**Fecal metabolites of mice after total lung irradiation versus unirradiated controls (positive ion mode)**

Mice received total lung irradiation followed by 14 days of saline gavage. Controls were unirradiated and received saline gavage only. Feces were collected about three weeks after irradiation and analysed by untargeted reverse-phase LC-MS in positive ion mode.

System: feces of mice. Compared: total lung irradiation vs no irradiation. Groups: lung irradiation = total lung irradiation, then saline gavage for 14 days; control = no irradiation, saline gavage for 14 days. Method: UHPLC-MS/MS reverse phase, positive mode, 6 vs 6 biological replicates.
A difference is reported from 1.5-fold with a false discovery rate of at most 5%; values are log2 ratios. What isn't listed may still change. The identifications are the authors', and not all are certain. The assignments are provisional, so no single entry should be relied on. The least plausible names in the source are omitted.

Of 119 compounds compared, 1 was higher and none lower in “lung irradiation” than in “control”.

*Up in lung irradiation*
Histamine  +4.8, 6/6 agree, q=0.0009

Histamine is much higher in feces of irradiated mice. Fecal histamine can come both from host immune cells and from gut bacteria that decarboxylate histidine, so its origin here is not established.